**Bile acids in feces of untreated female C57BL/6J mice**

Fecal pellets from female C57BL/6J mice were collected before any treatment and analysed with a targeted LC-MS panel of free and taurine-conjugated bile acids. The liver secretes primary bile acids conjugated to taurine. Gut bacteria deconjugate them and convert them into secondary bile acids such as deoxycholic and lithocholic acid.

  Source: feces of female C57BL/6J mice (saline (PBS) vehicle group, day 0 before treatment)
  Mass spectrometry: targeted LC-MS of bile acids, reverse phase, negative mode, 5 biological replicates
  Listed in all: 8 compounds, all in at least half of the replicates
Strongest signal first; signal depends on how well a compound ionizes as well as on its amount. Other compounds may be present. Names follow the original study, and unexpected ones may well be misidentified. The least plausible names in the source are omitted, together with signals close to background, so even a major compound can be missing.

| rank | molecule |
| --- | --- |
| 1 | Deoxycholic acid |
| 2 | Lithocholic acid |
| 3 | Taurocholic acid |
| 4 | Ursodeoxycholic acid |
| 5 | Taurodeoxycholic acid |
| 6 | Taurochenodeoxycholic acid |
| 7 | Tauroursodeoxycholic acid |
| 8 | Cholic acid |

The secondary bile acid deoxycholic acid dominates this panel, well above its primary precursor cholic acid, which reflects active bacterial 7α-dehydroxylation in the colon.